Title: Met-Pro

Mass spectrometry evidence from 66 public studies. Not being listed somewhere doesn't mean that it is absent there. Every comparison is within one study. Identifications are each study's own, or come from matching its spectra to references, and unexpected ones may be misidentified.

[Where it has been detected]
feces (Mus musculus): 16 studies
feces (Homo sapiens): 11 studies
cecal contents (Mus musculus): 3 studies
colon contents (Mus musculus): 2 studies
rumen fluid (Ovis aries): 2 studies
cecal contents (Rattus norvegicus): 2 studies
intestinal contents (Acrossocheilus fasciatus): 1 study
cultured cells (Alexandrium pacificum): 1 study
abdomen (Apis mellifera): 1 study
whole plant (Arabidopsis thaliana): 1 study
rectal contents (Bos taurus): 1 study
rumen fluid (Bos taurus): 1 study
jejunal contents (Bos taurus): 1 study
feces (Bos taurus): 1 study
cultured cells (Chlorella sp.): 1 study
cultured cells (Escherichia coli): 1 study
cecal contents (Gallus gallus): 1 study
jejunal contents (Gallus gallus): 1 study
T47D cells (Homo sapiens): 1 study
AGS cells (Homo sapiens): 1 study
left atrial appendage (Homo sapiens): 1 study
breast milk (Homo sapiens): 1 study
skin fibroblasts (Homo sapiens): 1 study
liver (Mus musculus): 1 study
feces (Mus musculus with Rhizopus microsporus): 1 study
feces (Mus musculus with Limosilactobacillus fermentum): 1 study
feces (Mus musculus with Saccharomyces boulardii): 1 study
intestine (Mus musculus): 1 study
gut contents (Mus musculus): 1 study
NIH-3T3 cells (Mus musculus): 1 study
flower (Piper sarmentosum): 1 study
fruit (Piper sarmentosum): 1 study
root (Piper sarmentosum): 1 study
stem (Piper sarmentosum): 1 study
feces (Rattus norvegicus): 1 study
trigeminal nucleus caudalis (Rattus norvegicus): 1 study
intestinal contents (Siniperca chuatsi): 1 study
biceps femoris muscle (Sus scrofa): 1 study
fermented vegetable (microbial community with Brassica napus with Allium chrysanthum): 1 study

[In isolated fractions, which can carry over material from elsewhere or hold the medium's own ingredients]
cultured cells, culture medium (Akkermansia muciniphila): 1 study
cultured cells, culture medium (Enterococcus faecium): 1 study
cultured cells, culture medium (Rhizopus microsporus): 1 study
cultured cells, extracellular vesicles (Shewanella oneidensis): 1 study
cultured cells, culture medium (microbial community): 1 study

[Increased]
intestinal Muc2 knockout vs wild type, both with cerulein-induced acute pancreatitis, in cecal contents of mice: 1.7-fold (n=5)
co-culture with Lactobacillus crispatus vs Gardnerella vaginalis alone, in culture supernatants of vaginal bacteria: 3.6-fold (n=3)
high-fat diet vs control diet, in feces of mice: 2.5-fold (n=3)

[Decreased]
chronic restraint stress vs no stress, in caecal contents of male rats: 1.9-fold (n=6)
cefaclor exposure vs no antibiotic, in feces of male C57BL/6J mice: 5.2-fold (n=10)
fermentation day 5 vs day 0, in Huang Suan fermented vegetable made from young rapeseed pods and Allium chrysanthum: 2.9-fold (n=3)